Metabolite changes in Candida albicans atp16 deletion mutant versus its ATP16-complemented strain

The δ subunit of mitochondrial F1Fo-ATP synthase, encoded by ATP16, links the catalytic F1 head to the membrane proton channel. Here a homozygous atp16 deletion strain of Candida albicans SC5314 is compared with the same mutant into which one ATP16 copy was reintroduced, both grown in YNB with 2% glucose for 12 hours. Comparing against the complemented strain checks that differences stem from the missing gene and not from other changes acquired during strain construction.

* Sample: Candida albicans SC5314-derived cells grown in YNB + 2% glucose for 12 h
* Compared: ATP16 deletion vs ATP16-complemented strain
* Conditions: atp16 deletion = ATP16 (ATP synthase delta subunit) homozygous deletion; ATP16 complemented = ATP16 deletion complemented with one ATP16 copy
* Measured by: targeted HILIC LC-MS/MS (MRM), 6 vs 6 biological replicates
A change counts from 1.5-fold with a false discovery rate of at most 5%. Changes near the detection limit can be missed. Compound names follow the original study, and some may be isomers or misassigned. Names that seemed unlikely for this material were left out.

Of 31 compounds compared, 2 were higher and 6 lower in “atp16 deletion” than in “ATP16 complemented”.

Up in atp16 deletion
GMP: 2.1-fold, q=0.0008; Pyruvic acid: 2.1-fold, q=0.001.

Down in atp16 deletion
Succinyl-CoA: 4.6-fold, q=0.001; Lactic acid: 4.2-fold, q=0.001; Isocitric acid: 3-fold, q=0.001; cis-Aconitic acid: 2.6-fold, q=0.0008; Fructose 1,6-bisphosphate: 2.6-fold, q=0.002; cAMP: 1.8-fold, q=0.004.

Pyruvate and GMP are higher in the mutant, while fructose 1,6-bisphosphate, lactate, cis-aconitate, isocitrate and succinyl-CoA are lower. Cyclic AMP is also reduced, in line with the weakened cAMP-PKA signalling reported for this mutant. Wild-type cells resemble the complemented strain, supporting a gene-specific effect.